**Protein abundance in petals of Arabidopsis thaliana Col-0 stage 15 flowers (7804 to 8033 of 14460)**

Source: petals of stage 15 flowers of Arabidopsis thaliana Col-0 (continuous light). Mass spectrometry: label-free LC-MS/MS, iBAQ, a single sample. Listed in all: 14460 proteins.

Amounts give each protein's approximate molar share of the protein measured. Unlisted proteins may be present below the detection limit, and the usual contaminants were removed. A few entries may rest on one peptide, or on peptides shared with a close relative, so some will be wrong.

| rank | gene | protein | amount (ppm) |
| --- | --- | --- | --- |
| 7804 | At5g17760 | AAA-ATPase At5g17760 | 5.3 |
| 7805 | At1g19940 | Endoglucanase 2 | 5.3 |
| 7806 | At5g25580 | Uncharacterized protein At5g25580 | 5.3 |
| 7807 | RPL10B | Large ribosomal subunit protein uL16y | 5.3 |
| 7808 | At1g32360 | Zinc finger CCCH domain-containing protein 12 | 5.3 |
| 7809 | At3g12650 | Transmembrane protein | 5.3 |
| 7810 | At5g35740 | X8 domain-containing protein | 5.3 |
| 7811 | NRPC1 | DNA-directed RNA polymerase III subunit 1 | 5.3 |
| 7812 | EML4 | Protein EMSY-LIKE 4 | 5.3 |
| 7813 | GTS1 | WD repeat-containing protein GTS1 | 5.3 |
| 7814 | CSLD5 | Cellulose synthase-like protein D5 | 5.3 |
| 7815 | At2g39170 | (thale cress) hypothetical protein | 5.3 |
| 7816 | At1g06790 | DNA-directed RNA polymerase subunit | 5.3 |
| 7817 | At2g44370 | At2g44370 | 5.3 |
| 7818 | PP2C38 | Probable protein phosphatase 2C 38 | 5.3 |
| 7819 | UGT71B7 | UDP-glycosyltransferase 71B7 | 5.3 |
| 7820 | UKL5 | Uridine kinase-like protein 5 | 5.3 |
| 7821 | At1g23060 | MDP40 | 5.3 |
| 7822 | HPGT2 | Hydroxyproline O-galactosyltransferase HPGT2 | 5.3 |
| 7823 | NTMC2T6.1 | C2 domain-containing protein At1g53590 | 5.3 |
| 7824 | TOC90 | Translocase of chloroplast 90, chloroplastic | 5.3 |
| 7825 | MSSP3 | Monosaccharide-sensing protein 3 | 5.3 |
| 7826 | RBL15 | Rhomboid-like protein 15 | 5.3 |
| 7827 | FTB | Protein farnesyltransferase subunit beta | 5.3 |
| 7828 | CLPX2 | CLP protease regulatory subunit CLPX2, mitochondrial | 5.3 |
| 7829 | At1g05840 | Eukaryotic aspartyl protease family protein | 5.3 |
| 7830 | MTR4 | DExH-box ATP-dependent RNA helicase DExH9 | 5.3 |
| 7831 | SAP7 | Zinc finger A20 and AN1 domain-containing stress-associated protein 7 | 5.3 |
| 7832 | PERK8 | Proline-rich receptor-like protein kinase PERK8 | 5.3 |
| 7833 | CYP94D2 |  | 5.3 |
| 7834 | B3GALT7 | Beta-1,3-galactosyltransferase 7 | 5.3 |
| 7835 | ndhS | NAD(P)H-quinone oxidoreductase subunit S, chloroplastic | 5.3 |
| 7836 | SUVH9 | Histone-lysine N-methyltransferase family member SUVH9 | 5.3 |
| 7837 | NFYC2 | Nuclear transcription factor Y subunit C-2 | 5.3 |
| 7838 | LBD1 | LOB domain-containing protein 1 | 5.3 |
| 7839 | At3g49310 | Uncharacterized protein At3g49310 | 5.3 |
| 7840 | ICMEL1 | Probable isoprenylcysteine alpha-carbonyl methylesterase ICMEL1 | 5.3 |
| 7841 | CRK10 | Cysteine-rich receptor-like protein kinase 10 | 5.3 |
| 7842 | At1g55880 | cysteine synthase | 5.3 |
| 7843 | KCS9 | 3-ketoacyl-CoA synthase 9 | 5.3 |
| 7844 | At3g12590 | Uncharacterized protein | 5.3 |
| 7845 | At5g08440 | Transmembrane protein | 5.3 |
| 7846 | At5g26760 | Putative RNA polymerase II subunit B1 CTD phosphatase RPAP2 homolog | 5.3 |
| 7847 | At1g11320 | GDSL esterase/lipase | 5.3 |
| 7848 | MCM6 | DNA replication licensing factor MCM6 | 5.3 |
| 7849 | At1g73920 | Partial AB-hydrolase lipase domain-containing protein | 5.3 |
| 7850 | At3g47300 | SelT-like protein | 5.2 |
| 7851 | LSG1-2 | GTPase LSG1-2 | 5.2 |
| 7852 | IQD29 | Protein IQ-DOMAIN 29 | 5.2 |
| 7853 | KIN14G | Kinesin-like protein KIN-14G | 5.2 |
| 7854 | SERGT1 | Peptidyl serine alpha-galactosyltransferase | 5.2 |
| 7855 | MES9 | Methylesterase 9 | 5.2 |
| 7856 | CITRX | Thioredoxin-like protein CITRX, chloroplastic | 5.2 |
| 7857 | OPT7 | Oligopeptide transporter 7 | 5.2 |
| 7858 | SOT11 | Cytosolic sulfotransferase 11 | 5.2 |
| 7859 | At4g28070 | AFG1-like ATPase family protein | 5.2 |
| 7860 | VPS37-2 | Vacuolar protein-sorting-associated protein 37 homolog 2 | 5.2 |
| 7861 | At3g27610 | At3g27610 | 5.2 |
| 7862 | At2g35800 | EF-hand domain-containing protein | 5.2 |
| 7863 | LLG2 | GPI-anchored protein LLG2 | 5.2 |
| 7864 | At3g51510 | (thale cress) hypothetical protein | 5.2 |
| 7865 | At1g10350 | J domain-containing protein | 5.2 |
| 7866 | At5g15880 | At5g15880 | 5.2 |
| 7867 | ACT12 | Actin-12 | 5.2 |
| 7868 | At3g53470 | 2,3-bisphosphoglycerate-independent phosphoglycerate mutase | 5.2 |
| 7869 | KIP | Protein KINKY POLLEN | 5.2 |
| 7870 | ARF2 | Auxin response factor 2 | 5.2 |
| 7871 | COG0212 | 5-formyltetrahydrofolate cyclo-ligase-like protein COG0212 | 5.2 |
| 7872 | NCED3 | 9-cis-epoxycarotenoid dioxygenase NCED3, chloroplastic | 5.2 |
| 7873 | AT2G30160 |  | 5.2 |
| 7874 | ATG8G | Autophagy-related protein 8g | 5.2 |
| 7875 | CAPH2 | Condensin-2 complex subunit H2 | 5.2 |
| 7876 | TOM40-2 | Probable mitochondrial import receptor subunit TOM40-2 | 5.2 |
| 7877 | ASK18 | SKP1-like protein 18 | 5.2 |
| 7878 | SRK2B | Serine/threonine-protein kinase SRK2B | 5.2 |
| 7879 | At5g65180 | AT5G65180 protein | 5.2 |
| 7880 | NFXL1 | NF-X1-type zinc finger protein NFXL1 | 5.2 |
| 7881 | At4g22000 | (thale cress) hypothetical protein | 5.2 |
| 7882 | AP1M1 | AP-1 complex subunit mu-1 | 5.2 |
| 7883 | At5g13360 | Auxin-responsive GH3 family protein | 5.2 |
| 7884 | GGB | Geranylgeranyl transferase type-1 subunit beta | 5.2 |
| 7885 | AT5G23950 |  | 5.2 |
| 7886 | At1g73740 | Glycosyltransferase | 5.2 |
| 7887 | TUBG2 | Tubulin gamma-2 chain | 5.2 |
| 7888 | At3g25840 | Protein kinase like protein | 5.2 |
| 7889 | ASK7 | Shaggy-related protein kinase eta | 5.2 |
| 7890 | GATA28 | GATA transcription factor 28 | 5.2 |
| 7891 | SIS8 | Probable serine/threonine-protein kinase SIS8 | 5.2 |
| 7892 | AT5G47020 |  | 5.2 |
| 7893 | MSRB5 | Peptide methionine sulfoxide reductase B5 | 5.2 |
| 7894 | LHP1 | Chromo domain-containing protein LHP1 | 5.1 |
| 7895 | HEN4 | KH domain-containing protein HEN4 | 5.1 |
| 7896 | At5g08500 | Transmembrane CLPTM1 family protein | 5.1 |
| 7897 | At4g17610 | tRNA (guanosine(18)-2'-O)-methyltransferase TARBP1 | 5.1 |
| 7898 | At1g66180 | Peptidase A1 domain-containing protein | 5.1 |
| 7899 | At5g04910 | DNA repair REX1-B protein | 5.1 |
| 7900 | At1g13920 | Remorin family protein | 5.1 |
| 7901 | ALF4 | Aberrant root formation protein 4 | 5.1 |
| 7902 | EX2 | Protein EXECUTER 2, chloroplastic | 5.1 |
| 7903 | PIP5K8 | Phosphatidylinositol 4-phosphate 5-kinase 8 | 5.1 |
| 7904 | GONST3 | GDP-mannose transporter GONST3 | 5.1 |
| 7905 | VPS2.3 | Vacuolar protein sorting-associated protein 2 homolog 3 | 5.1 |
| 7906 | At5g39490 | Probable F-box protein At5g39490 | 5.1 |
| 7907 | NRPE5A | DNA-directed RNA polymerase V subunit 5A | 5.1 |
| 7908 | SRF8 | Protein STRUBBELIG-RECEPTOR FAMILY 8 | 5.1 |
| 7909 | TAR2 | Tryptophan aminotransferase-related protein 2 | 5.1 |
| 7910 | At3g29170 | (thale cress) hypothetical protein | 5.1 |
| 7911 | ACBP3 | Acyl-CoA-binding domain-containing protein 3 | 5.1 |
| 7912 | ELF4 | Protein EARLY FLOWERING 4 | 5.1 |
| 7913 | CXE2 | Probable carboxylesterase 2 | 5.1 |
| 7914 | KIN7D | Kinesin-like protein KIN-7D, mitochondrial | 5.1 |
| 7915 | At3g01230 | Splicing regulatory glutamine/lysine-rich-like protein | 5.1 |
| 7916 | At2g41945 | (thale cress) hypothetical protein | 5.1 |
| 7917 | At4g34220 | Receptor protein kinase-like protein At4g34220 | 5.1 |
| 7918 | TTM2 | Inorganic pyrophosphatase TTM2 | 5.1 |
| 7919 | At1g32700 | At1g32700 | 5.1 |
| 7920 | NAC047 | NAC transcription factor 47 | 5.1 |
| 7921 | At4g27595 | WEB family protein At4g27595, chloroplastic | 5.1 |
| 7922 | OBAP2C | Oil body-associated protein 2C | 5.1 |
| 7923 | SPL1 | Squamosa promoter-binding-like protein 1 | 5.1 |
| 7924 | At4g02725 | At4g02725 | 5.1 |
| 7925 | At5g25280 | (thale cress) hypothetical protein | 5.1 |
| 7926 | At5g67540 | (thale cress) hypothetical protein | 5.1 |
| 7927 | APY7 | Probable apyrase 7 | 5.1 |
| 7928 | SWEET17 | Bidirectional sugar transporter SWEET17 | 5.1 |
| 7929 | At4g24340 | At4g24340 | 5.1 |
| 7930 | COIL | Coilin | 5.1 |
| 7931 | At5g26610 | At5g26610 | 5.1 |
| 7932 | At4g25710 | F-box/kelch-repeat protein At4g25710 | 5.1 |
| 7933 | KTN80.2 | Katanin p80 WD40 repeat-containing subunit B1 homolog KTN80.2 | 5.1 |
| 7934 | RBCX2 | Chaperonin-like RbcX protein 2, chloroplastic | 5.1 |
| 7935 | GNT2 | Alpha-1,6-mannosyl-glycoprotein 2-beta-N-acetylglucosaminyltransferase | 5.1 |
| 7936 | At3g29075 | Glycine-rich protein | 5.1 |
| 7937 | AXY9 | Protein ALTERED XYLOGLUCAN 9 | 5.1 |
| 7938 | AMSH1 | AMSH-like ubiquitin thioesterase 1 | 5.1 |
| 7939 | HMT3 | Homocysteine S-methyltransferase 3 | 5 |
| 7940 | SRFR1 | Suppressor of RPS4-RLD 1 | 5 |
| 7941 | SCAMP1 | Secretory carrier-associated membrane protein 1 | 5 |
| 7942 | At4g17540 | Uncharacterized protein | 5 |
| 7943 | PBL10 | Probable serine/threonine-protein kinase PBL10 | 5 |
| 7944 | XI-J | Myosin-16 | 5 |
| 7945 | XPB2 | General transcription and DNA repair factor IIH helicase/translocase subunit XPB2 | 5 |
| 7946 | AHL8 | AT-hook motif nuclear-localized protein 8 | 5 |
| 7947 | RLP19 | Receptor-like protein 19 | 5 |
| 7948 | At1g67865 | At1g67862/At1g67862 | 5 |
| 7949 | PCMP-H28 | Pentatricopeptide repeat-containing protein At4g21065 | 5 |
| 7950 | CTPA1 | Carboxyl-terminal-processing peptidase 1, chloroplastic | 5 |
| 7951 | IQD3 | Protein IQ-DOMAIN 3 | 5 |
| 7952 | SCPL31 | Serine carboxypeptidase-like 31 | 5 |
| 7953 | At5g65960 | Uncharacterized protein | 5 |
| 7954 | At3g19550 | Glutamate racemase | 5 |
| 7955 | WDL2 | Protein WVD2-like 2 | 5 |
| 7956 | At5g49580 | J domain-containing protein | 5 |
| 7957 | NOP2A | 25S rRNA (cytosine-C(5))-methyltransferase NOP2A | 5 |
| 7958 | FLZ5 | FCS-Like Zinc finger 5 | 5 |
| 7959 | ELIP1 | Early light-induced protein 1, chloroplastic | 5 |
| 7960 | ATRPAC42 |  | 5 |
| 7961 | At4g16563 | Probable aspartyl protease At4g16563 | 5 |
| 7962 | At2g21480 | Probable receptor-like protein kinase At2g21480 | 5 |
| 7963 | MAIL1 | Protein MAIN-LIKE 1 | 5 |
| 7964 | NUG2 | Nuclear/nucleolar GTPase 2 | 5 |
| 7965 | At5g65490 | Protein ecdysoneless homolog | 5 |
| 7966 | At4g16620 | WAT1-related protein At4g16620 | 5 |
| 7967 | At3g03120 | ADP-ribosylation factor | 5 |
| 7968 | HMG1 | 3-hydroxy-3-methylglutaryl-coenzyme A reductase 1 | 5 |
| 7969 | CYSTM9 | Protein CYSTEINE-RICH TRANSMEMBRANE MODULE 9 | 5 |
| 7970 | At1g33470 | RNA-binding (RRM/RBD/RNP motifs) family protein | 5 |
| 7971 | MCM7 | DNA replication licensing factor MCM7 | 5 |
| 7972 | At2g15910 | Diphthamide biosynthesis protein 3 | 5 |
| 7973 | At5g27560 | DUF1995 domain protein, putative (DUF1995) | 5 |
| 7974 | DGK1 | Diacylglycerol kinase 1 | 5 |
| 7975 | CEPR2 | Receptor protein-tyrosine kinase CEPR2 | 5 |
| 7976 | At5g58510 | Rab3 GTPase-activating protein catalytic subunit | 5 |
| 7977 | DMS3 | Protein DEFECTIVE IN MERISTEM SILENCING 3 | 5 |
| 7978 | LOH3 | Ceramide synthase 1 LOH3 | 5 |
| 7979 | At5g63250 | X8 domain-containing protein | 5 |
| 7980 | At1g67880 | Beta-1,4-N-acetylglucosaminyltransferase family protein | 4.9 |
| 7981 | At2g18090 | PHD finger family protein / SWIB complex BAF60b domain-containing protein / GYF domain-containing protein | 4.9 |
| 7982 | NSH5 | Nucleoside hydrolase 5 | 4.9 |
| 7983 | SUVR2 | Probable inactive histone-lysine N-methyltransferase SUVR2 | 4.9 |
| 7984 | UGT73C3 | UDP-glycosyltransferase 73C3 | 4.9 |
| 7985 | RALFL4 | Protein RALF-like 4 | 4.9 |
| 7986 | At1g55830 | (thale cress) hypothetical protein | 4.9 |
| 7987 | CDC48D | Cell division control protein 48 homolog D | 4.9 |
| 7988 | At2g44130 | F-box/kelch-repeat protein At2g44130 | 4.9 |
| 7989 | At3g03700 | GD2A | 4.9 |
| 7990 | FBP1 | Folate-binding protein 1 | 4.9 |
| 7991 | ALPHA-ADR | AP-2 complex subunit alpha-1 | 4.9 |
| 7992 | GK3 | Guanylate kinase 3, chloroplastic | 4.9 |
| 7993 | At1g13360 | Uncharacterized protein | 4.9 |
| 7994 | At2g03140 | Alpha/beta-Hydrolases superfamily protein | 4.9 |
| 7995 | NPSN11 | Novel plant SNARE 11 | 4.9 |
| 7996 | At3g10210 | (thale cress) hypothetical protein | 4.9 |
| 7997 | At5g38990 | Probable receptor-like protein kinase At5g38990 | 4.9 |
| 7998 | UCH1 | Ubiquitin carboxyl-terminal hydrolase | 4.9 |
| 7999 | AT1G48550 |  | 4.9 |
| 8000 | ARPC3 | Actin-related protein 2/3 complex subunit 3 | 4.9 |
| 8001 | At3g08980 | Mitochondrial inner membrane protease subunit 2 | 4.9 |
| 8002 | At4g13500 | At4g13500 | 4.9 |
| 8003 | CML38 | Calcium-binding protein CML38 | 4.9 |
| 8004 | At2g24690 | B3 domain-containing protein REM-like 1 | 4.9 |
| 8005 | At4g30060 | (thale cress) hypothetical protein | 4.9 |
| 8006 | NPF6.1 | Protein NRT1/ PTR FAMILY 6.1 | 4.9 |
| 8007 | SUVR5 | Histone-lysine N-methyltransferase SUVR5 | 4.9 |
| 8008 | At4g12070 | Uncharacterized protein At4g12070/F16J13_140 | 4.9 |
| 8009 | AT4G38500 |  | 4.9 |
| 8010 | EZA1 | Histone-lysine N-methyltransferase EZA1 | 4.9 |
| 8011 | BCHB | BEACH domain-containing protein B | 4.9 |
| 8012 | AT3G56010 |  | 4.9 |
| 8013 | At1g72470 | Exocyst subunit Exo70 family protein | 4.9 |
| 8014 | At3g13990 | GBF-interacting protein 1 N-terminal domain-containing protein | 4.9 |
| 8015 | At1g19480 | HhH-GPD domain-containing protein | 4.9 |
| 8016 | CML30 | Calmodulin-like protein 30 | 4.9 |
| 8017 | At1g72800 | RNA-binding (RRM/RBD/RNP motifs) family protein | 4.9 |
| 8018 | At5g56140 | KH domain-containing protein At5g56140 | 4.9 |
| 8019 | At1g04140 | Transducin family protein / WD-40 repeat family protein | 4.9 |
| 8020 | PLA1 | Phospholipase A I | 4.9 |
| 8021 | ASK5 | Shaggy-related protein kinase epsilon | 4.9 |
| 8022 | ALMT5 | Aluminum-activated malate transporter 5 | 4.8 |
| 8023 | CXE16 | Probable carboxylesterase 16 | 4.8 |
| 8024 | At5g61330 | Uncharacterized protein | 4.8 |
| 8025 | LAC6 | Laccase-6 | 4.8 |
| 8026 | UGT76C1 | UDP-glycosyltransferase 76C1 | 4.8 |
| 8027 | At4g20320 | CTP synthase (glutamine hydrolyzing) | 4.8 |
| 8028 | PURU2 | Formyltetrahydrofolate deformylase 2, mitochondrial | 4.8 |
| 8029 | CAN1 | Staphylococcal-like nuclease CAN1 | 4.8 |
| 8030 | At2g01340 | Uncharacterized protein At2g01340 | 4.8 |
| 8031 | TPS10 | Probable alpha,alpha-trehalose-phosphate synthase [UDP-forming] 10 | 4.8 |
| 8032 | TMN5 | Transmembrane 9 superfamily member 5 | 4.8 |
| 8033 | PBL3 | Probable serine/threonine-protein kinase PBL3 | 4.8 |